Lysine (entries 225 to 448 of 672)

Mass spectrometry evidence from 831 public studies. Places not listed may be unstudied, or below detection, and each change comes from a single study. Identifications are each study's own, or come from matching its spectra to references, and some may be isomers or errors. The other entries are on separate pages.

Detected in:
• stem (Glycine max) [1 study]
• cultured cells (Hannaella zeae) [1 study]
• cultured cells (Helicobacter pylori) [1 study]
• peripheral blood mononuclear cells (Homo sapiens) [1 study]
• erythroblasts (Homo sapiens) [1 study]
• liver (Homo sapiens) [1 study]
• colon (Homo sapiens) [1 study]
• iPSC-derived cardiomyocytes (Homo sapiens) [1 study]
• HL-60 cells (Homo sapiens) [1 study]
• HAP1 cells (Homo sapiens) [1 study]
• colorectal tumor (Homo sapiens) [1 study]
• carotid atherosclerotic plaque (Homo sapiens) [1 study]
• KGN cells (Homo sapiens) [1 study]
• vaginal secretion (Homo sapiens) [1 study]
• iPSC-derived neural cells (Homo sapiens) [1 study]
• vagina (Homo sapiens) [1 study]
• brain organoids (Homo sapiens) [1 study]
• HCT116 cells (Homo sapiens) [1 study]
• H1792 cells (Homo sapiens) [1 study]
• colostrum (Homo sapiens) [1 study]
• A549 cells (Homo sapiens) [1 study]
• dried blood spot (Homo sapiens) [1 study]
• stomach (Homo sapiens) [1 study]
• diabetic foot ulcer (Homo sapiens with Staphylococcus aureus) [1 study]
• THLE-2 cells (Homo sapiens) [1 study]
• left atrial appendage (Homo sapiens) [1 study]
• monocytes (Homo sapiens) [1 study]
• CD14+ monocytes (Homo sapiens) [1 study]
• thrombus (Homo sapiens) [1 study]
• adipose tissue (Homo sapiens) [1 study]
• skin fibroblasts (Homo sapiens) [1 study]
• platelets (Homo sapiens) [1 study]
• pluripotent stem cells (Homo sapiens) [1 study]
• definitive endoderm (Homo sapiens) [1 study]
• kidney (Homo sapiens) [1 study]
• vitreous humor (Homo sapiens) [1 study]
• biliary organoids (Homo sapiens) [1 study]
• Hep3B cells (Homo sapiens) [1 study]
• SH-SY5Y cells (Homo sapiens) [1 study]
• gastric cancer cell lines (Homo sapiens) [1 study]
• corneal epithelial cells (Homo sapiens) [1 study]
• corneal epithelial cells (Homo sapiens with Panax notoginseng) [1 study]
• A2780/DDP cells (Homo sapiens) [1 study]
• breast (Homo sapiens) [1 study]
• bronchial epithelial lining fluid (Homo sapiens) [1 study]
• nasal lavage fluid (Homo sapiens) [1 study]
• Ramos cells (Homo sapiens) [1 study]
• B cells (Homo sapiens) [1 study]
• B cells (Homo sapiens with Human gammaherpesvirus 4) [1 study]
• PC-3M cells (Homo sapiens) [1 study]
• ciPTEC cells (Homo sapiens) [1 study]
• sweat (Homo sapiens) [1 study]
• Calu-3 cells (Homo sapiens) [1 study]
• blood plasma (Homo sapiens with Plasmodium falciparum) [1 study]
• skin (Homo sapiens) [1 study]
• patient-derived xenograft tumor (Homo sapiens with Mus musculus) [1 study]
• breast tumor (Homo sapiens) [1 study]
• meconium (Homo sapiens) [1 study]
• leukocytes (Homo sapiens) [1 study]
• cerebrospinal fluid (Homo sapiens with Trypanosoma brucei) [1 study]
• blood plasma (Homo sapiens with Trypanosoma brucei) [1 study]
• oropharynx (Homo sapiens) [1 study]
• SCC13 cells (Homo sapiens) [1 study]
• semen (Homo sapiens) [1 study]
• MCF-7 cells (Homo sapiens) [1 study]
• HSC-3 cells (Homo sapiens) [1 study]
• ciPTEC-14.4 cells (Homo sapiens) [1 study]
• NCI-H295R cells (Homo sapiens) [1 study]
• activated T cells (Homo sapiens) [1 study]
• glioblastoma xenograft (Homo sapiens with Mus musculus) [1 study]
• nasal mucus (Homo sapiens) [1 study]
• neuroepithelial stem cells (Homo sapiens) [1 study]
• H9 embryonic stem cells (Homo sapiens) [1 study]
• Jurkat cells (Homo sapiens) [1 study]
• MOLT-16 cells (Homo sapiens) [1 study]
• regulatory T cells (Homo sapiens) [1 study]
• OVCAR-8 cells (Homo sapiens) [1 study]
• 786-O cells (Homo sapiens) [1 study]
• pancreas (Homo sapiens) [1 study]
• Panc 10.05 cells (Homo sapiens) [1 study]
• leaf (Hordeum vulgare) [1 study]
• ISE6 cells (Ixodes scapularis) [1 study]
• ISE6 cells (Ixodes scapularis with Anaplasma phagocytophilum) [1 study]
• ISE6 cells (Ixodes scapularis with Borrelia burgdorferi) [1 study]
• ISE6 cells (Ixodes scapularis with Rickettsia buchneri) [1 study]
• mycelium (Kitasatospora aureofaciens) [1 study]
• cultured cells (Komagataella phaffii) [1 study]
• cultured cells (Lactiplantibacillus plantarum) [1 study]
• fermented milk (Lactococcus lactis with Bos taurus) [1 study]
• whey (Lactococcus lactis with Bos taurus) [1 study]
• shoot (Lavandula angustifolia) [1 study]
• whole plant (Lemna aequinoctialis) [1 study]
• shoot (Lotus burttii) [1 study]
• shoot (Lotus corniculatus) [1 study]
• shoot (Lotus creticus) [1 study]
• shoot (Lotus filicaulis) [1 study]
• shoot (Lotus tenuis) [1 study]
• shoot (Lotus uliginosus) [1 study]
• bud (Lycium barbarum) [1 study]
• forewing (Lycorma delicatula) [1 study]
• anterior insular cortex (Macaca fascicularis) [1 study]
• parietal cortex (Macaca fascicularis) [1 study]
• primary visual cortex (Macaca fascicularis) [1 study]
• blood plasma (Macaca fascicularis with Plasmodium knowlesi) [1 study]
• bone marrow plasma (Macaca fascicularis with Plasmodium knowlesi) [1 study]
• blood plasma (Macaca mulatta with Plasmodium coatneyi) [1 study]
• bone marrow plasma (Macaca mulatta with Plasmodium knowlesi) [1 study]
• cerebrospinal fluid (Macaca mulatta with Plasmodium knowlesi) [1 study]
• hepatopancreas (Macrobrachium nipponense) [1 study]
• hepatopancreas (Macrobrachium rosenbergii) [1 study]
• seed (Medicago truncatula) [1 study]
• intestinal contents (Micropterus salmoides) [1 study]
• glioblastoma (Mus musculus) [1 study]
• duodenal contents (Mus musculus) [1 study]
• jejunal contents (Mus musculus) [1 study]
• ileal contents (Mus musculus) [1 study]
• enthesis interstitial fluid (Mus musculus) [1 study]
• lung (Mus musculus with Aspergillus fumigatus) [1 study]
• brown adipocytes (Mus musculus) [1 study]
• sperm (Mus musculus) [1 study]
• skin (Mus musculus) [1 study]
• blood (Mus musculus) [1 study]
• dorsal skin (Mus musculus) [1 study]
• C2C12 cells (Mus musculus) [1 study]
• oral squamous cell carcinoma (Mus musculus) [1 study]
• femur (Mus musculus) [1 study]
• heart left ventricle (Mus musculus) [1 study]
• eosinophils (Mus musculus) [1 study]
• feces (Mus musculus with Rhizopus microsporus) [1 study]
• jejunum (Mus musculus) [1 study]
• medial prefrontal cortex (Mus musculus) [1 study]
• BV-2 cells (Mus musculus) [1 study]
• tumor-associated macrophages (Mus musculus) [1 study]
• frontal lobe (Mus musculus) [1 study]
• feces (Mus musculus with Limosilactobacillus fermentum) [1 study]
• 4T1 tumor (Mus musculus) [1 study]
• KPC cells (Mus musculus) [1 study]
• MSIE cells (Mus musculus) [1 study]
• MC3T3-E1 cells (Mus musculus) [1 study]
• mammary epithelial organoids (Mus musculus) [1 study]
• liver tumor (Mus musculus) [1 study]
• CD4+ T cells (Mus musculus) [1 study]
• colorectal tumor (Mus musculus) [1 study]
• subcutaneous adipose tissue (Mus musculus) [1 study]
• lung (Mus musculus) [1 study]
• proximal tubular epithelial cells (Mus musculus) [1 study]
• colonic contents (Mus musculus) [1 study]
• J2 macrophages (Mus musculus) [1 study]
• J2 macrophages (Mus musculus with Cowpox virus) [1 study]
• gut contents (Mus musculus) [1 study]
• intestinal contents (Mus musculus with Escherichia coli) [1 study]
• NIH-3T3 cells (Mus musculus) [1 study]
• lens (Mus musculus) [1 study]
• lens fiber cells (Mus musculus) [1 study]
• epididymal white adipose tissue (Mus musculus) [1 study]
• visceral white adipose tissue (Mus musculus) [1 study]
• embryonic stem cells (Mus musculus) [1 study]
• prostate (Mus musculus) [1 study]
• fetal serum (Mus musculus) [1 study]
• Th1 cells (Mus musculus) [1 study]
• induced renal tubular epithelial cells (Mus musculus) [1 study]
• mIMCD-3 cells (Mus musculus) [1 study]
• uterus (Mus musculus) [1 study]
• peritoneal macrophages (Mus musculus) [1 study]
• renal cortex (Mus musculus) [1 study]
• renal medulla (Mus musculus) [1 study]
• macrophages (Mus musculus) [1 study]
• striatum (Mus musculus) [1 study]
• articular cartilage (Mus musculus) [1 study]
• bone marrow stromal cells (Mus musculus) [1 study]
• bone marrow monocytes (Mus musculus) [1 study]
• cultured cells (Mycobacterium tuberculosis) [1 study]
• head kidney monocytes/macrophages (Oreochromis niloticus) [1 study]
• blood serum (Oreochromis niloticus) [1 study]
• blood plasma (Oryctolagus cuniculus) [1 study]
• longissimus dorsi muscle (Oryctolagus cuniculus) [1 study]
• abdominal aorta (Oryctolagus cuniculus) [1 study]
• colonic contents (Ovis aries) [1 study]
• feces (Ovis aries) [1 study]
• rumen contents (Ovis aries) [1 study]
• longissimus dorsi muscle (Ovis aries) [1 study]
• root (Paeonia lactiflora) [1 study]
• feces (Panthera tigris altaica) [1 study]
• rhizome (Paris fargesii) [1 study]
• rhizome (Paris forrestii) [1 study]
• rhizome (Paris polyphylla) [1 study]
• rhizome (Paris polyphylla var. yunnanensis) [1 study]
• cultured cells (Pasteurella multocida) [1 study]
• hepatopancreas (Penaeus vannamei) [1 study]
• cultured cells (Phaeodactylum tricornutum) [1 study]
• mycelium (Phytophthora nicotianae) [1 study]
• leaf (Pisum sativum) [1 study]
• cultured cells (Prochlorococcus marinus) [1 study]
• cultured cells (Proteus mirabilis) [1 study]
• root (Prunus mume with Prunus persica) [1 study]
• root (Prunus mume) [1 study]
• cultured cells (Prymnesium polylepis) [1 study]
• cultured cells (Pseudomonas aeruginosa) [1 study]
• blood plasma (Rattus norvegicus) [1 study]
• colon contents (Rattus norvegicus) [1 study]
• brain (Rattus norvegicus) [1 study]
• colon (Rattus norvegicus) [1 study]
• myocardium (Rattus norvegicus) [1 study]
• trigeminal nucleus caudalis (Rattus norvegicus) [1 study]
• urine (Rattus norvegicus) [1 study]
• INS-1 cells (Rattus norvegicus) [1 study]
• NRK-49F cells (Rattus norvegicus) [1 study]
• callus (Rhododendron bailiense) [1 study]
• bark (Salix integra) [1 study]
• bark (Salix miyabeana) [1 study]
• bark (Salix × jiangsuensis) [1 study]
• gill (Scapharca subcrenata) [1 study]
• intestine (Seriola dumerili) [1 study]
• midgut (Sesamia inferens) [1 study]
• liver (Silurus meridionalis) [1 study]
• intestinal contents (Siniperca chuatsi) [1 study]
• root tip (Solanum lycopersicum) [1 study]
• ovary (Solanum lycopersicum) [1 study]
• leaf (Solanum tuberosum) [1 study]
• root (Sorghum bicolor) [1 study]
• cultured cells (Streptococcus pneumoniae) [1 study]
• cultured cells (Streptococcus pyogenes) [1 study]
• cultured cells (Streptomyces clavuligerus) [1 study]
• embryo (Strongylocentrotus purpuratus) [1 study]